**p-Coumaroyl glucose**

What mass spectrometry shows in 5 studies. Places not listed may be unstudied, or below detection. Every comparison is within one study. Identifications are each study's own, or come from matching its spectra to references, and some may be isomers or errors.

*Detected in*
leaf (Camellia sinensis)	1 study
root (Cucurbita pepo)	1 study
leaf (Ginkgo biloba)	1 study
whole plant (Spirodela polyrhiza)	1 study

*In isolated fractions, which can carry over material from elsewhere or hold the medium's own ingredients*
leaf, nanovesicles (Eruca vesicaria subsp. sativa)	1 study

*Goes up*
roots of Cucurbita pepo cv. Xinhu 105 seedlings | 200 mM NaCl vs water (1 day) | 2.6x (n=3)

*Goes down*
roots of Cucurbita pepo cv. Xinhu 105 seedlings | hydrogen-rich water vs water, both with 200 mM NaCl (1 day) | 2.4x (n=3)